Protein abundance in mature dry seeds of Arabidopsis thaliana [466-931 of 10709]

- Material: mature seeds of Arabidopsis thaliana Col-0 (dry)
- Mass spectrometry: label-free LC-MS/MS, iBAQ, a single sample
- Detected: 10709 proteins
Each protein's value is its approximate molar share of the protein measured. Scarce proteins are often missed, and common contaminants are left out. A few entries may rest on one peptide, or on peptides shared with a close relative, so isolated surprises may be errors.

- Succinate--CoA ligase [ADP-forming] subunit beta, mitochondrial (At2g20420)	0.025%
- Serine carboxypeptidase-like 49 (SCPL49)	0.025%
- Aspartate aminotransferase, cytoplasmic isozyme 1 (ASP2)	0.025%
- Auxin-induced in root cultures protein 12 (AIR12)	0.025%
- Obg-like ATPase 1 (YchF1)	0.025%
- Aminomethyltransferase, mitochondrial (GDCST)	0.025%
- Profilin-2 (PRF2)	0.025%
- 26S proteasome regulatory subunit 8 homolog A (RPT6A)	0.025%
- Protein PELPK1 (PELPK1)	0.025%
- Fasciclin-like arabinogalactan protein 10 (FLA10)	0.024%
- Ubiquitin receptor RAD23d (RAD23D)	0.024%
- RmlC-like jelly roll fold protein (At1g19130)	0.024%
- Eukaryotic translation initiation factor 3 subunit F (TIF3F1)	0.024%
- Non-specific lipid transfer protein GPI-anchored 31 (LTPG31)	0.024%
- Serine carboxypeptidase-like 17 (SCPL17)	0.024%
- Isoflavone reductase homolog P3 (At1g75280)	0.024%
- Alpha-mannosidase At3g26720 (At3g26720)	0.024%
- Transmembrane emp24 domain-containing protein p24delta5 (At1g21900)	0.024%
- Aquaporin PIP2-7 (PIP2-7)	0.024%
- 26.5 kDa heat shock protein, mitochondrial (HSP26.5)	0.024%
- AT3g15090/K15M2_24 (At3g15090)	0.024%
- Protein DJ-1 homolog A (DJ1A)	0.024%
- Chaperonin CPN60, mitochondrial (CPN60)	0.024%
- Pyruvate dehydrogenase E1 component subunit beta-1, mitochondrial (PDH2)	0.023%
- Gamma carbonic anhydrase 2, mitochondrial (GAMMACA2)	0.023%
- Acetamidase/Formamidase family protein (At4g37550)	0.023%
- Small ribosomal subunit protein uS5x (RPS2C)	0.023%
- Thioredoxin M2, chloroplastic (TRXM2)	0.023%
- Large ribosomal subunit protein uL2x (RPL8C)	0.023%
- Small ribosomal subunit protein eS28x (RPS28C)	0.023%
- 31 kDa ribonucleoprotein, chloroplastic (CP31A)	0.023%
- Red chlorophyll catabolite reductase, chloroplastic (RCCR)	0.023%
- Uncharacterized protein At1g16730 (At1g16730)	0.023%
- Ras-related protein RABG3f (RABG3F)	0.023%
- Inactive GDSL esterase/lipase-like protein 23 (GLL23)	0.023%
- DNA repair RAD52-like protein 2, chloroplastic (RAD52-2)	0.023%
- Heterogeneous nuclear ribonucleoprotein Q (LIF2)	0.022%
- Peptidyl-prolyl cis-trans isomerase CYP20-3, chloroplastic (CYP20-3)	0.022%
- 6-phosphogluconate dehydrogenase, decarboxylating 2 (PGD2)	0.022%
- 26S proteasome regulatory subunit 7 homolog A (RPT1A)	0.022%
- Isocitrate lyase (ICL)	0.022%
- Proteasome subunit alpha type-4-A (PAC1)	0.022%
- Photosystem II 22 kDa protein, chloroplastic (PSBS)	0.022%
- Fe2OG dioxygenase domain-containing protein (At3g19010)	0.022%
- ATP synthase subunit O, mitochondrial (At5g13450)	0.022%
- Proteasome subunit beta type-6 (PBA1)	0.022%
- Probable elongation factor 1-gamma 1 (At1g09640)	0.022%
- Pectinesterase/pectinesterase inhibitor 3 (PME3)	0.022%
- Proteasome subunit alpha type-1-A (PAF1)	0.022%
- Glycine-rich RNA-binding protein 2, mitochondrial (RBG2)	0.022%
- Peptide methionine sulfoxide reductase A2 (MRSA2)	0.022%
- DUF7733 domain-containing protein (At5g52420)	0.022%
- Leucine-rich repeat-containing N-terminal plant-type domain-containing protein (At3g20820)	0.022%
- Succinate-semialdehyde dehydrogenase, mitochondrial (ALDH5F1)	0.022%
- Peptidyl-prolyl cis-trans isomerase FKBP15-1 (FKBP15-1)	0.021%
- Elongation factor Tu, chloroplastic (TUFA)	0.021%
- Formin-like protein 8 (FH8)	0.021%
- (thale cress) hypothetical protein (At1g01170)	0.021%
- AT5G16550	0.021%
- SNF1-related protein kinase regulatory subunit gamma-1-like (CBSCBS2)	0.021%
- NADH dehydrogenase [ubiquinone] 1 beta subcomplex subunit 7 (At2g02050)	0.021%
- Tropinone reductase homolog At2g29300 (At2g29300)	0.021%
- Malate dehydrogenase 1, peroxisomal (PMDH1)	0.021%
- Calreticulin-2 (CRT2)	0.021%
- Photosystem II reaction center protein H (psbH)	0.021%
- Succinate dehydrogenase [ubiquinone] flavoprotein subunit 1, mitochondrial (SDH1-1)	0.021%
- Clathrin light chain 3 (At3g51890)	0.021%
- Alpha-dioxygenase 1 (DOX1)	0.021%
- Peptidyl-prolyl cis-trans isomerase FKBP62 (FKBP62)	0.021%
- Probable UDP-arabinopyranose mutase 4 (RGP4)	0.021%
- Proteasome subunit beta type-1 (PBF1)	0.021%
- Early nodulin-like protein 14 (ENODL14)	0.021%
- BTB/POZ domain protein (At3g19920)	0.021%
- (thale cress) hypothetical protein (At5g07330)	0.02%
- Heat shock 70 kDa protein 9, mitochondrial (HSP70-9)	0.02%
- Probable plastid-lipid-associated protein 1, chloroplastic (PAP1)	0.02%
- RNA helicase (At5g11200)	0.02%
- Small COPII coat GTPase SAR1A (SAR1A)	0.02%
- Aspartate aminotransferase, chloroplastic (ASP5)	0.02%
- UDP-glucuronic acid decarboxylase 3 (UXS3)	0.02%
- Eukaryotic translation initiation factor 5A-2 (ELF5A-2)	0.02%
- Fatty-acid-binding protein 1 (FAP1)	0.02%
- Exostosin GT47 domain-containing protein (At4g32790)	0.02%
- Aspartate aminotransferase 3, chloroplastic (ASP3)	0.02%
- Uncharacterized protein (At5g55135)	0.02%
- ATP synthase subunit alpha, chloroplastic (atpA)	0.02%
- Binding partner of ACD11 1 (BPA1)	0.02%
- Oil body-associated protein 2C (OBAP2C)	0.02%
- Nuclear transport factor 2B (NTF2B)	0.02%
- Protein STRICTOSIDINE SYNTHASE-LIKE 12 (SSL12)	0.02%
- Spermidine synthase 1 (SPDSYN1)	0.02%
- Ultraviolet-B receptor UVR8 (UVR8)	0.02%
- Proton pump-interactor 1 (PPI1)	0.02%
- Actin-2 (ACT2)	0.02%
- Polyadenylate-binding protein RBP45B (RBP45B)	0.02%
- Uncharacterized protein At2g27730, mitochondrial (At2g27730)	0.02%
- Glutathione reductase, chloroplastic (EMB2360)	0.02%
- Methylmalonate-semialdehyde dehydrogenase [acylating], mitochondrial (ALDH6B2)	0.02%
- Agamous-like MADS-box protein AGL11 (AGL11)	0.019%
- Proteasome subunit alpha type-3 (PAG1)	0.019%
- Beta-galactosidase 3 (BGAL3)	0.019%
- Multiprotein-bridging factor 1b (MBF1B)	0.019%
- Phosphoenolpyruvate carboxylase 2 (PPC2)	0.019%
- Lectin-like protein At1g53070 (At1g53070)	0.019%
- Small ribosomal subunit protein uS12y (RPS23B)	0.019%
- Probable ATP-dependent DNA helicase CHR12 (CHR12)	0.019%
- Alpha-L-arabinofuranosidase 2 (ASD2)	0.019%
- Catalase-1 (CAT1)	0.019%
- Ras-related protein RABD2b (RABD2B)	0.019%
- Myrosinase 1 (TGG1)	0.019%
- Glutamate dehydrogenase 2 (GDH2)	0.019%
- ATP-citrate synthase beta chain protein 2 (ACLB-2)	0.019%
- Photosystem II protein D1 (psbA)	0.019%
- Uncharacterized protein (At1g02816)	0.019%
- Alpha-galactosidase 1 (AGAL1)	0.019%
- FAM10 family protein At4g22670 (At4g22670)	0.019%
- GDSL esterase/lipase At5g22810 (At5g22810)	0.019%
- Large ribosomal subunit protein eL21z/eL21y (RPL21A)	0.019%
- Cytochrome c1 1, heme protein, mitochondrial (CYC1-1)	0.018%
- Cyclase-like protein 1 (CYCLASE1)	0.018%
- S-formylglutathione hydrolase (SFGH)	0.018%
- (thale cress) hypothetical protein (At1g21670)	0.018%
- Large ribosomal subunit protein uL13z (RPL13AA)	0.018%
- Phosphate transporter PHO1 homolog 8 (PHO1-H8)	0.018%
- Histone H2B.2 (At1g08170)	0.018%
- Elongation factor 1-beta 1 (At5g12110)	0.018%
- Thioredoxin-like protein Clot (At5g42850)	0.018%
- 26S proteasome regulatory subunit 10B homolog A (RPT4A)	0.018%
- 2-oxoglutarate-dependent dioxygenase AOP3 (AOP3)	0.018%
- Cytochrome f (petA)	0.018%
- sks4	0.018%
- soluble epoxide hydrolase (At3g05600)	0.018%
- UPF0603 protein At1g54780, chloroplastic (At1g54780)	0.018%
- Probable proteasome inhibitor (At3g53970)	0.018%
- Probable calcium-binding protein CML13 (CML13)	0.018%
- Glycine-rich RNA-binding protein 7 (RBG7)	0.018%
- Probable plastid-lipid-associated protein 2, chloroplastic (PAP2)	0.018%
- Large ribosomal subunit protein eL31y (RPL31B)	0.018%
- Probable phosphoglucomutase, cytoplasmic 1 (At1g23190)	0.018%
- CAP160 protein (At4g25580)	0.018%
- Glucose-6-phosphate isomerase, cytosolic (PGIC)	0.018%
- Uncharacterized protein (At1g16770)	0.018%
- Glutamate--glyoxylate aminotransferase 1 (GGAT1)	0.018%
- Citrate synthase 2, peroxisomal (CSY2)	0.018%
- 26S proteasome regulatory subunit 6B homolog (RPT3)	0.018%
- Probable xyloglucan endotransglucosylase/hydrolase protein 11 (XTH11)	0.018%
- Long chain acyl-CoA synthetase 4 (LACS4)	0.018%
- (thale cress) hypothetical protein (At2g44310)	0.018%
- Alkaline-phosphatase-like family protein (At4g29680)	0.018%
- Proteasome subunit alpha type-6-B (PAA2)	0.017%
- Peptidyl-prolyl cis-trans isomerase FKBP12 (FKBP12)	0.017%
- ADP,ATP carrier protein 2, mitochondrial (AAC2)	0.017%
- Eukaryotic translation initiation factor 3 subunit I (TIF3I1)	0.017%
- ATSEH	0.017%
- Delta-1-pyrroline-5-carboxylate dehydrogenase 12A1, mitochondrial (ALDH12A1)	0.017%
- Proline-tRNA ligase (DUF1680) (At5g12950)	0.017%
- Glyceraldehyde-3-phosphate dehydrogenase GAPC2, cytosolic (GAPC2)	0.017%
- Polyadenylate-binding protein 2 (PAB2)	0.017%
- Probable enoyl-CoA hydratase 1, peroxisomal (ECHIA)	0.017%
- Germin-like protein subfamily 1 member 3 (At3g04170)	0.017%
- Probable sarcosine oxidase (At2g24580)	0.017%
- Protein DMP2 (DMP2)	0.017%
- Pectin acetylesterase 7 (PAE7)	0.017%
- 26S proteasome non-ATPase regulatory subunit 14 homolog (RPN11)	0.017%
- Aldose 1-epimerase (At3g17940)	0.017%
- Peroxisomal fatty acid beta-oxidation multifunctional protein MFP2 (MFP2)	0.017%
- Photosystem II reaction center PSB28 protein, chloroplastic (PSB28)	0.017%
- Dihydrolipoyllysine-residue succinyltransferase component of 2-oxoglutarate dehydrogenase complex 1, mitochondrial (At5g55070)	0.017%
- Leucine aminopeptidase 1 (LAP1)	0.017%
- Mitochondrial phosphate carrier protein 3, mitochondrial (MPT3)	0.017%
- Glycine-rich RNA-binding protein 5, mitochondrial (RBG5)	0.017%
- L-ascorbate peroxidase 1, cytosolic (APX1)	0.017%
- Thiosulfate/3-mercaptopyruvate sulfurtransferase 1, mitochondrial (STR1)	0.017%
- Alpha-L-fucosidase 2 (FUC95A)	0.017%
- Gamma-aminobutyrate transaminase POP2, mitochondrial (POP2)	0.017%
- Large ribosomal subunit protein eL36z (RPL36A)	0.017%
- Nucleoside diphosphate kinase III, chloroplastic/mitochondrial (NDPK3)	0.017%
- Ferredoxin--NADP reductase, leaf isozyme 1, chloroplastic (LFNR1)	0.017%
- Prolyl endopeptidase (At1g50380)	0.017%
- Heat shock 70 kDa protein 14 (HSP70-14)	0.017%
- Lactoylglutathione lyase (At1g08110)	0.017%
- Photosystem I reaction center subunit II-1, chloroplastic (psaD1)	0.017%
- Chaperonin 60 subunit alpha 1, chloroplastic (CPN60A1)	0.016%
- Early nodulin-like protein 15 (ENODL15)	0.016%
- Heparanase-like protein 1 (At5g07830)	0.016%
- Aminopeptidase M1 (APM1)	0.016%
- Germin-like protein subfamily 1 member 5 (At3g04190)	0.016%
- Small ribosomal subunit protein uS4y (RPS9C)	0.016%
- Protein TOO MANY MOUTHS (TMM)	0.016%
- Berberine bridge enzyme-like 22 (FAD-OXR)	0.016%
- Outer envelope pore protein 16-1, chloroplastic (OEP161)	0.016%
- Bifunctional L-3-cyanoalanine synthase/cysteine synthase C1, mitochondrial (CYSC1)	0.016%
- Alanine--glyoxylate aminotransferase 2 homolog 1, mitochondrial (AGT2)	0.016%
- Lipoxygenase 2, chloroplastic (LOX2)	0.016%
- Cell wall integrity/stress response component (At5g66090)	0.016%
- Patatin-like protein 3 (PLP3)	0.016%
- Triosephosphate isomerase, chloroplastic (TIM)	0.016%
- At2g19320 (At2g19320)	0.016%
- ATP-dependent Clp protease proteolytic subunit 5, chloroplastic (CLPP5)	0.016%
- Protein transport protein Sec61 subunit beta (At5g60460)	0.016%
- Germin-like protein subfamily 2 member 1 (GLP4)	0.016%
- GDSL esterase/lipase At1g71250 (At1g71250)	0.016%
- Stress-response A/B barrel domain-containing protein UP3 (UP3)	0.016%
- Small ubiquitin-related modifier 1 (SUMO1)	0.016%
- Serine hydroxymethyltransferase 1, mitochondrial (SHM1)	0.016%
- Late embryogenesis abundant protein 3 (At1g03120)	0.016%
- Phospholipase D alpha 1 (PLDALPHA1)	0.016%
- Putative transferase At4g12130, mitochondrial (At4g12130)	0.016%
- Probable mitochondrial saccharopine dehydrogenase-like oxidoreductase At5g39410 (At5g39410)	0.016%
- Acyl-coenzyme A oxidase 4, peroxisomal (ACX4)	0.016%
- Cytochrome c oxidase subunit 5b-1, mitochondrial (COX5B-1)	0.016%
- Succinate dehydrogenase subunit 5, mitochondrial (SDH5)	0.016%
- Probable aldo-keto reductase 2 (AGD2)	0.016%
- Ras-related protein RABB1c (RABB1C)	0.016%
- Uncharacterized protein (At5g64250)	0.016%
- Phosphoglycerate kinase 2, chloroplastic (At1g56190)	0.015%
- Ribulose bisphosphate carboxylase/oxygenase activase, chloroplastic (RCA)	0.015%
- Classical AGP protein (At5g11680)	0.015%
- Transketolase-2, chloroplastic (TKL-2)	0.015%
- Protein CYSTEINE-RICH TRANSMEMBRANE MODULE 7 (CYSTM7)	0.015%
- Mitochondrial import inner membrane translocase subunit TIM13 (TIM13)	0.015%
- NADH dehydrogenase [ubiquinone] 1 alpha subcomplex subunit 13-B (At2g33220)	0.015%
- Germin-like protein subfamily 3 member 3 (GER3)	0.015%
- (thale cress) hypothetical protein (At2g35605)	0.015%
- Nascent polypeptide-associated complex subunit beta (At1g73230)	0.015%
- Non-specific lipid transfer protein GPI-anchored 16 (LTPG16)	0.015%
- Prohibitin-3, mitochondrial (PHB3)	0.015%
- Proliferating cellular nuclear antigen 1 (PCNA)	0.015%
- Proteasome subunit beta type-7-A (PBB1)	0.015%
- Histone H2B.10 (At5g22880)	0.015%
- 26S proteasome regulatory subunit 4 homolog A (RPT2A)	0.015%
- AT3G52230	0.015%
- Gibberellin-regulated protein 3 (GASA3)	0.015%
- AT2G28420	0.015%
- HVA22-like protein b (HVA22B)	0.015%
- AIG2-like protein B (AIG2LB)	0.015%
- D-3-phosphoglycerate dehydrogenase 1, chloroplastic (PGDH1)	0.015%
- MLP-like protein 34 (MLP34)	0.015%
- PsbP domain-containing protein 4, chloroplastic (PPD4)	0.015%
- Large ribosomal subunit protein uL2z (RPL8A)	0.015%
- Mitochondrial dicarboxylate/tricarboxylate transporter DTC (DTC)	0.015%
- 2-Cys peroxiredoxin BAS1-like, chloroplastic (At5g06290)	0.015%
- Pyruvate dehydrogenase E1 component subunit alpha-1, mitochondrial (E1 ALPHA)	0.015%
- ATP-dependent 6-phosphofructokinase 2 (PFK2)	0.015%
- 4-hydroxy-tetrahydrodipicolinate synthase 1, chloroplastic (DHDPS1)	0.015%
- Uncharacterized oxidoreductase At4g09670 (At4g09670)	0.015%
- AT1G19140	0.015%
- Hydroxyacylglutathione hydrolase cytoplasmic (GLX2-2)	0.015%
- Expansin-like A1 (EXLA1)	0.015%
- GDSL esterase/lipase At5g14450 (At5g14450)	0.015%
- Glyoxylate/hydroxypyruvate reductase A HPR2 (HPR2)	0.015%
- Probable fructokinase-1 (At2g31390)	0.015%
- 2-hydroxyacyl-CoA lyase (HACL)	0.015%
- Eukaryotic translation initiation factor 4C (At2g04520)	0.015%
- Polyketide cyclase/dehydrase and lipid transport superfamily protein (At2g25770)	0.015%
- Glutathione reductase, cytosolic (At3g24170)	0.015%
- Ubiquitin domain-containing protein DSK2b (DSK2B)	0.014%
- Alpha-galactosidase (At3g26380)	0.014%
- AT5G54760	0.014%
- 14-3-3-like protein GF14 nu (GRF7)	0.014%
- Acetyl-CoA acetyltransferase 1 (ACCT1)	0.014%
- Uncharacterized protein (At2g05580)	0.014%
- Ubiquitin-fold modifier 1 (At1g77710)	0.014%
- 3-oxo-Delta(4,5)-steroid 5-beta-reductase (VEP1)	0.014%
- Protein AIG2 B (AIG2B)	0.014%
- Putative E3 ubiquitin-protein ligase RF4 (RF4)	0.014%
- Histone deacetylase HDT3 (HDT3)	0.014%
- J domain-containing protein (At2g20560)	0.014%
- Photosynthetic NDH subunit of lumenal location 5, chloroplastic (PNSL5)	0.014%
- Cytochrome b-c1 complex subunit 10, mitochondrial (UCRY)	0.014%
- Large ribosomal subunit protein uL13y (RPL13AB)	0.014%
- Cold shock domain-containing protein 4 (CSP4)	0.014%
- ATP-citrate synthase alpha chain protein 3 (ACLA-3)	0.014%
- Chlorophyll a-b binding protein CP26, chloroplastic (LHCB5)	0.014%
- 3-hydroxyisobutyryl-CoA hydrolase-like protein 3, mitochondrial (At4g13360)	0.014%
- Membrane steroid-binding protein 1 (MSBP1)	0.014%
- NAD(P)-binding domain-containing protein (At5g10730)	0.014%
- Phosphoribulokinase, chloroplastic (At1g32060)	0.014%
- Uncharacterized protein At2g37660, chloroplastic (At2g37660)	0.014%
- ATP synthase subunit gamma, mitochondrial (ATPC)	0.014%
- Small ribosomal subunit protein uS19u (RPS15A)	0.014%
- Protein DELAY OF GERMINATION 1 (DOG1)	0.014%
- Peroxisomal fatty acid beta-oxidation multifunctional protein AIM1 (AIM1)	0.014%
- Chaperonin 60 subunit beta 1, chloroplastic (CPN60B1)	0.014%
- Peroxidase 36 (PER36)	0.014%
- Vacuolar-sorting receptor 4 (VSR4)	0.014%
- Peroxidase 34 (PER34)	0.014%
- Probable small nuclear ribonucleoprotein F (At4g30220)	0.014%
- Large ribosomal subunit protein eL20y (RPL18AB)	0.014%
- Uncharacterized protein (At5g03660)	0.014%
- Lectin-like protein LEC (LEC)	0.014%
- Uncharacterized protein At2g34460, chloroplastic (At2g34460)	0.014%
- Synaptotagmin-1 (SYT1)	0.014%
- Small ribosomal subunit protein eS7y (RPS7B)	0.014%
- AT2G18740	0.014%
- protein-synthesizing GTPase (At1g04170)	0.014%
- Adenylylsulfatase HINT1 (HINT1)	0.013%
- Aquaporin PIP1-2 (PIP1-2)	0.013%
- Dihydroxy-acid dehydratase, chloroplastic (DHAD)	0.013%
- Aquaporin TIP1-1 (TIP1-1)	0.013%
- Fructose-1,6-bisphosphatase, cytosolic (CYFBP)	0.013%
- Alpha-amylase 1 (AMY1)	0.013%
- Translocator protein homolog (TSPO)	0.013%
- Small ribosomal subunit protein eS10y (RPS10B)	0.013%
- Rhodanese-like domain-containing protein 4, chloroplastic (STR4)	0.013%
- NADP-dependent alkenal double bond reductase P2 (P2)	0.013%
- Large ribosomal subunit protein uL16x (RPL10C)	0.013%
- NAD-dependent epimerase/dehydratase domain-containing protein (At5g19440)	0.013%
- Succinate dehydrogenase subunit 6, mitochondrial (SDH6)	0.013%
- Small nuclear ribonucleoprotein SmD3b (SMD3B)	0.013%
- AT4G10750	0.013%
- Aspartate aminotransferase, mitochondrial (ASP1)	0.013%
- Acyl carrier protein 2, mitochondrial (MTACP2)	0.013%
- Protein PLASTID TRANSCRIPTIONALLY ACTIVE 12, chloroplastic (PTAC12)	0.013%
- Probable plastid-lipid-associated protein 4, chloroplastic (PAP4)	0.013%
- Photosystem I chlorophyll a/b-binding protein 3-1, chloroplastic (LHCA3)	0.013%
- Alanine aminotransferase 1, mitochondrial (ALAAT1)	0.013%
- Probable quinone oxidoreductase (At5g61510)	0.013%
- Transmembrane emp24 domain-containing protein p24delta10 (At1g69460)	0.013%
- Aspartyl protease family protein 2 (APF2)	0.013%
- Probable cysteine protease RD19D (RD19D)	0.013%
- GDSL esterase/lipase ESM1 (ESM1)	0.013%
- Guanosine nucleotide diphosphate dissociation inhibitor 1 (GDI1)	0.013%
- S-adenosyl-L-methionine-dependent methyltransferases superfamily protein (At1g24735)	0.013%
- Guanosine nucleotide diphosphate dissociation inhibitor At5g09550 (At5g09550)	0.013%
- 22.0 kDa heat shock protein (HSP22.0)	0.013%
- Cytochrome b-c1 complex subunit 7-1, mitochondrial (QCR7-1)	0.013%
- Eukaryotic translation initiation factor 3 subunit A (TIF3A1)	0.013%
- UspA domain-containing protein (At1g11360)	0.013%
- Ribulose-5-phosphate-3-epimerase, chloroplastic (RPE)	0.013%
- AT5G63620	0.013%
- AT4G23895 protein (At4g23895)	0.013%
- 26S proteasome regulatory subunit 6A homolog B (RPT5B)	0.013%
- T14P8.17 (At4g02360)	0.013%
- Heat shock 70 kDa protein 2 (HSP70-2)	0.013%
- Succinate--CoA ligase [ADP-forming] subunit alpha-1, mitochondrial (At5g08300)	0.013%
- Dolichyl-diphosphooligosaccharide--protein glycosyltransferase 48 kDa subunit (OST48)	0.013%
- Malate dehydrogenase 2, mitochondrial (At3g15020)	0.013%
- Probable cytosolic oligopeptidase A (CYOP)	0.013%
- Flavonol 7-O-rhamnosyltransferase (UGT89C1)	0.013%
- DM2 domain-containing protein (At2g14880)	0.013%
- Thioredoxin M1, chloroplastic (At1g03680)	0.013%
- Eukaryotic translation initiation factor 3 subunit K (TIF3K1)	0.013%
- (thale cress) hypothetical protein (At5g44720)	0.013%
- AT5G60160	0.013%
- NADH-cytochrome b5 reductase-like protein (CBR2)	0.013%
- Peptidyl-prolyl cis-trans isomerase CYP19-3 (CYP19-3)	0.013%
- AT1G70770	0.013%
- NAD(P)-linked oxidoreductase superfamily protein (At2g21250)	0.013%
- Benzoate--CoA ligase, peroxisomal (AAE20)	0.013%
- Ubiquitin carboxyl-terminal hydrolase 3 (UCH3)	0.013%
- Copper transport protein ATX1 (ATX1)	0.013%
- AT1G41830 protein (At1g41830)	0.013%
- AT5G08060	0.013%
- Very-long-chain 3-oxoacyl-CoA reductase 1 (KCR1)	0.013%
- Coatomer subunit beta-1 (At4g31480)	0.013%
- Dehydrin HIRD11 (HIRD11)	0.013%
- Phosphoserine aminotransferase 1, chloroplastic (PSAT1)	0.013%
- Transmembrane emp24 domain-containing protein p24beta2 (At3g07680)	0.013%
- DNA-binding enhancer protein-like protein (At3g06610)	0.013%
- Protease Do-like 1, chloroplastic (DEGP1)	0.012%
- V-type proton ATPase subunit C (VHA-C)	0.012%
- Pyruvate decarboxylase 2 (PDC2)	0.012%
- Leucine aminopeptidase (LKHA4)	0.012%
- ADP-ribosylation factor GTPase-activating protein AGD5 (AGD5)	0.012%
- Oil body-associated protein 1B (OBAP1B)	0.012%
- NAD(P)-binding Rossmann-fold superfamily protein (At1g01800)	0.012%
- Peptide methionine sulfoxide reductase A4, chloroplastic (MSR4)	0.012%
- Nucleoid-associated protein At2g24020, chloroplastic (STIC2)	0.012%
- THO complex subunit 4B (ALY2)	0.012%
- Large ribosomal subunit protein P1z (RPP1B)	0.012%
- Leucine-rich repeat extensin-like protein 3 (LRX3)	0.012%
- Pyruvate kinase (At2g36580)	0.012%
- Large ribosomal subunit protein eL28y (RPL28C)	0.012%
- 2-oxoglutarate dehydrogenase, E1 component (At5g65750)	0.012%
- Probable phosphoglucomutase, cytoplasmic 2 (At1g70730)	0.012%
- Uncharacterized protein At4g31340 (At4g31340)	0.012%
- Expressed protein (At2g23120)	0.012%
- Citrate synthase 3, peroxisomal (CSY3)	0.012%
- 17.6 kDa class I heat shock protein 3 (HSP17.6C)	0.012%
- Uncharacterized protein At4g28440 (At4g28440)	0.012%
- Gamma carbonic anhydrase-like 1, mitochondrial (GAMMACAL1)	0.012%
- Serine/arginine-rich splicing factor RSZ21 (RSZ21)	0.012%
- Actin-depolymerizing factor 3 (ADF3)	0.012%
- Prohibitin-1, mitochondrial (PHB1)	0.012%
- AT1G29250	0.012%
- Beta-hexosaminidase 3 (HEXO3)	0.012%
- Peroxisomal acyl-coenzyme A oxidase 1 (ACX1)	0.012%
- Sulfite oxidase (SOX)	0.012%
- Cytochrome c oxidase subunit 2 (COX2)	0.012%
- (thale cress) hypothetical protein (At4g31830)	0.012%
- 26S proteasome non-ATPase regulatory subunit 2 homolog A (RPN1A)	0.012%
- Glucan endo-1,3-beta-glucosidase 7 (At4g34480)	0.012%
- Glutathione S-transferase T1 (GSTT1)	0.012%
- Cold shock protein 2 (CSP2)	0.012%
- Small ribosomal subunit protein uS10y (RPS20B)	0.012%
- Probable plastid-lipid-associated protein 3, chloroplastic (PAP3)	0.012%
- Cytochrome b559 subunit alpha (psbE)	0.012%
- Thiohydroximate-O-sulfate sulfur/sulfate-lyase (nitrile-forming) NSP5 (NSP5)	0.012%
- AT4g30010/F6G3_40 (At4g30010)	0.012%
- Aminoaldehyde dehydrogenase ALDH10A8, chloroplastic (ALDH10A8)	0.012%
- Peptidyl-prolyl cis-trans isomerase FKBP13, chloroplastic (FKBP13)	0.012%
- AT5G16660	0.012%
- T-complex protein 1 subunit eta (CCT7)	0.012%
- Glycerophosphodiester phosphodiesterase GDPD5 (GDPD5)	0.012%
- Beta-hexosaminidase 1 (HEXO1)	0.012%
- Proteasome subunit beta type-3-A (PBC1)	0.012%
- Glutamate--glyoxylate aminotransferase 2 (GGAT2)	0.012%
- AT1G09500 protein (At1g09500)	0.012%
- AT4G38350	0.012%
- Non-specific lipid transfer protein GPI-anchored 21 (LTPG21)	0.012%
- 26S proteasome non-ATPase regulatory subunit 1 homolog A (RPN2A)	0.012%
- (+)-neomenthol dehydrogenase (SDR1)	0.012%
- Large ribosomal subunit protein uL4z (RPL4A)	0.012%
- AT2G32090	0.012%
- Protein FATTY ACID EXPORT 2, chloroplastic (FAX2)	0.012%
- Ras-related protein RABH1b (RABH1B)	0.012%
- Oil body-associated protein 2B (OBAP2B)	0.012%
- Glucan endo-1,3-beta-glucosidase 10 (At5g42100)	0.012%
- KH domain-containing protein At4g26480 (At4g26480)	0.012%
- Adenine nucleotide alpha hydrolases-like superfamily protein (At2g47710)	0.012%
- Vacuolar-processing enzyme alpha-isozyme (At2g25940)	0.012%
- 2S seed storage protein 2 (AT2S2)	0.012%
- AT2G30200	0.012%
- Alpha-N-acetylglucosaminidase (NAGLU)	0.012%
- Peroxisomal 2,4-dienoyl-CoA reductase [(3E)-enoyl-CoA-producing] (At3g12800)	0.012%
- Glutathione S-transferase F6 (GSTF6)	0.012%
- Short-chain dehydrogenase/reductase SDRA (SDRA)	0.012%
- Inosine-5'-monophosphate dehydrogenase 2 (At1g16350)	0.011%
- Stress-response A/B barrel domain-containing protein At5g22580 (At5g22580)	0.011%
- Thiosulfate sulfurtransferase 18 (STR18)	0.011%
- NADH dehydrogenase [ubiquinone] 1 alpha subcomplex subunit 9, mitochondrial (At2g20360)	0.011%
- Pyridoxal 5'-phosphate synthase subunit PDX1.3 (PDX13)	0.011%
- Lysine--tRNA ligase, cytoplasmic (At3g11710)	0.011%
- Coatomer subunit delta (At5g05010)	0.011%
- GDP-mannose 3,5-epimerase (At5g28840)	0.011%
- Thylakoid lumenal 19 kDa protein, chloroplastic (At3g63540)	0.011%
- LysM domain-containing GPI-anchored protein 2 (LYM2)	0.011%
- Beta-amylase 5 (BAM5)	0.011%
- Probable cysteine protease RD21B (RD21B)	0.011%
- Indole-3-acetaldehyde oxidase (AAO1)	0.011%
- Proteasome subunit beta type-5-A (PBE1)	0.011%
- Serpin-ZX (At1g47710)	0.011%
- Argininosuccinate synthase, chloroplastic (At4g24830)	0.011%
- Monodehydroascorbate reductase 1, peroxisomal (MDAR1)	0.011%
- AT3g17020/K14A17_14 (At3g17020)	0.011%
- Endoplasmic reticulum transmembrane protein (At5g42570)	0.011%
- 17.6 kDa class I heat shock protein 2 (HSP17.6B)	0.011%
- Protein disulfide isomerase-like 1-6 (PDIL1-6)	0.011%
- Thiosulfate/3-mercaptopyruvate sulfurtransferase 2 (STR2)	0.011%
- Beta carbonic anhydrase 2, chloroplastic (BCA2)	0.011%
- Carotenoid 9,10(9',10')-cleavage dioxygenase 1 (CCD1)	0.011%
- Large ribosomal subunit protein uL1z (RPL10AA)	0.011%
- Glutamate--cysteine ligase, chloroplastic (GSH1)	0.011%
- PRA1 family protein B4 (PRA1B4)	0.011%
- Cytochrome b-c1 complex subunit 8-2, mitochondrial (UCRQ-2)	0.011%
- Phosphoenolpyruvate carboxylase 1 (PPC1)	0.011%
- Small ribosomal subunit protein eS27w (RPS27D)	0.011%
- Glucose-6-phosphate isomerase 1, chloroplastic (PGI1)	0.011%
- Serine--tRNA ligase, cytoplasmic (At5g27470)	0.011%
- Palmitoyl-protein thioesterase 1 (At3g60340)	0.011%
- Clathrin light chain 1 (At2g20760)	0.011%
- Isocitrate dehydrogenase [NAD] regulatory subunit 1, mitochondrial (IDH1)	0.011%
- NADH dehydrogenase [ubiquinone] 1 beta subcomplex subunit 10-B (At3g18410)	0.011%
- Ubiquitin-conjugating enzyme E2 2 (UBC2)	0.011%
- Eukaryotic peptide chain release factor subunit 1-2 (ERF1-2)	0.011%